## Asn-Val

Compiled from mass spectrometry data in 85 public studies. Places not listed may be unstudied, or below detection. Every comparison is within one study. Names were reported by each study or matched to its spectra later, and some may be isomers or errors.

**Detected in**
* feces (Homo sapiens): 15 studies
* feces (Mus musculus): 9 studies
* cecal contents (Mus musculus): 3 studies
* leaf (Arabidopsis thaliana): 2 studies
* blood serum (Homo sapiens): 2 studies
* colon contents (Mus musculus): 2 studies
* intestinal contents (Acrossocheilus fasciatus): 1 study
* whole body (Anopheles coluzzii with Plasmodium falciparum): 1 study
* abdomen (Apis mellifera): 1 study
* leaf (Arabidopsis thaliana with Botrytis cinerea): 1 study
* whole plant (Arabidopsis thaliana): 1 study
* leaf (Arabidopsis thaliana with Pseudomonas syringae): 1 study
* fruiting body (Auricularia heimuer): 1 study
* midgut (Bombyx mori): 1 study
* whole larva (Bombyx mori): 1 study
* rumen fluid (Bos grunniens): 1 study
* rumen fluid (Bos taurus): 1 study
* leaf (Bougainvillea spectabilis): 1 study
* inflorescence (Cannabis sativa): 1 study
* liver (Capra hircus): 1 study
* rumen fluid (Capra hircus): 1 study
* feces (Capra hircus): 1 study
* seed (Chenopodium album): 1 study
* seed (Chenopodium formosanum): 1 study
* seed (Chenopodium quinoa): 1 study
* hindgut (Cyprinus carpio): 1 study
* hindgut (Cyprinus carpio with Aeromonas hydrophila): 1 study
* larva (Danio rerio): 1 study
* intestinal contents (Gallus gallus): 1 study
* cecal contents (Gallus gallus): 1 study
* jejunal contents (Gallus gallus): 1 study
* liver (Gallus gallus): 1 study
* cultured cells (Hannaella zeae): 1 study
* diabetic foot ulcer (Homo sapiens with Staphylococcus aureus): 1 study
* AGS cells (Homo sapiens): 1 study
* colon (Homo sapiens): 1 study
* saliva (Homo sapiens): 1 study
* urine (Homo sapiens): 1 study
* cultured cells (Klebsiella pneumoniae): 1 study
* hemolymph (Macrobrachium rosenbergii): 1 study
* cultured cells (Microcystis aeruginosa): 1 study
* intestinal contents (Micropterus salmoides): 1 study
* intestinal contents (Mus musculus): 1 study
* cecal contents (Mus musculus with Clostridioides difficile): 1 study
* feces (Mus musculus with Romboutsia ilealis): 1 study
* feces (Mus musculus with Rhizopus microsporus): 1 study
* blood serum (Mus musculus): 1 study
* feces (Mus musculus with Saccharomyces boulardii): 1 study
* intestine (Mus musculus): 1 study
* subcutaneous adipose tissue (Mus musculus): 1 study
* colonic contents (Mus musculus): 1 study
* gut contents (Mus musculus): 1 study
* cultured cells (Nostoc sp.): 1 study
* cultured cells (Proteus mirabilis): 1 study
* feces (Rattus norvegicus): 1 study
* colon (Rattus norvegicus): 1 study
* liver (Rattus norvegicus): 1 study
* intestine (Seriola dumerili): 1 study
* intestinal contents (Siniperca chuatsi): 1 study
* cultured cells (Staphylococcus aureus): 1 study

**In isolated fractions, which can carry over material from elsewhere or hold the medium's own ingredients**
* cell suspension culture, soluble fraction (Arabidopsis thaliana): 1 study
* cultured cells, culture medium (Bacillus sp. HC-1): 1 study
* culture medium (Enterobacter ludwigii): 1 study
* cultured cells, culture medium (Enterococcus faecium): 1 study
* cultured cells, culture medium (Gordonia sp. HAEJ-1): 1 study
* cultured cells, culture medium (Leucobacter sp. HA-1 with Bacillus sp. HC-1): 1 study
* cultured cells, culture medium (Leucobacter sp. HA-1 with Gordonia sp. HAEJ-1): 1 study
* cultured cells, culture medium (Limosilactobacillus fermentum): 1 study
* cultured cells, culture medium (Pseudarthrobacter oxydans): 1 study

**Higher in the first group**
* DSS-induced colitis vs healthy control [cecal contents of C57 mice]: 2.3× (n=8)

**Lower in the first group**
* intestinal Muc2 knockout vs wild type, both with cerulein-induced acute pancreatitis [cecal contents of mice]: 2× (n=5)
* E. coli-conditioned vs fresh DMEM/F12 medium [DMEM/F12 culture medium]: 7.4× (n=5)
* infants vs their mothers, 3 months postpartum [stool of human infants vs stool of postpartum mothers]: 5.6× (n=41)